## N-Carboxymethylalanine

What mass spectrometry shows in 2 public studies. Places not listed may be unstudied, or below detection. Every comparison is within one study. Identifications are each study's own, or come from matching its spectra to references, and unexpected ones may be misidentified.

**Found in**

cecal content (Rattus norvegicus): 1 study
blood serum (Rattus norvegicus): 1 study
blood serum (Sus scrofa): 1 study